# Metabolites detected in rhizosphere soil of Saposhnikovia divaricata by negative-mode LC-MS

Saposhnikovia divaricata is a perennial herb of the carrot family whose dried root is a traditional Chinese medicine, and root rot is a major disease of the crop. Rhizosphere soil, the soil still clinging to the roots after loose soil is shaken off, was collected from plants graded by root-rot severity, some of them inoculated with a microbial strain designated MR-86. Small molecules extracted from the soil were surveyed by untargeted reverse-phase liquid chromatography–mass spectrometry in negative ion mode. The list pools all these conditions and reports which compounds were identified, without amounts.

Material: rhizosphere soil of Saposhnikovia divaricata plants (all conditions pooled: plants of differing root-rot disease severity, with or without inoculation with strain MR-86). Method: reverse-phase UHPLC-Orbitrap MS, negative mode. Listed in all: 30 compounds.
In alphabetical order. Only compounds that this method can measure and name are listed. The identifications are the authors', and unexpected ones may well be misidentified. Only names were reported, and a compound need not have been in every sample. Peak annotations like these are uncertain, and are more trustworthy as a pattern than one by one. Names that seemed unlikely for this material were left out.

  13-HODE
  16-Hydroxyhexadecanoic acid
  2-Oxobutanoic acid
  2-Oxoglutaric acid
  3-Hydroxyoctanoic acid
  5-O-Methylvisammioside
  9,12,13-Trihydroxy-15-octadecenoic acid
  9-HODE
  Azelaic acid
  Caffeic acid
  Glutamic acid
  Glutaric acid
  Hamaudol
  Heptadecanoic acid
  Lactic acid
  Linoleic acid
  Mannitol
  Mannose
  Myristic acid
  Nonanoic acid
  Octadecanedioic acid
  Palmitoleic acid
  Pantothenic acid
  Pentadecanoic acid
  Prim-O-glucosylcimifugin
  Pyroglutamic acid
  Pyruvic acid
  Salicylic acid
  Stearic acid
  Sucrose

Prim-O-glucosylcimifugin, 5-O-methylvisammioside and hamaudol are chromones characteristic of S. divaricata roots, so their detection points to compounds from the plant itself reaching the surrounding soil. The rest of the list is mostly saturated and unsaturated fatty acids, oxidized linoleic acid products such as 9-HODE and 13-HODE, and small organic acids and sugars, which could come from roots, soil microbes or decaying organic matter alike.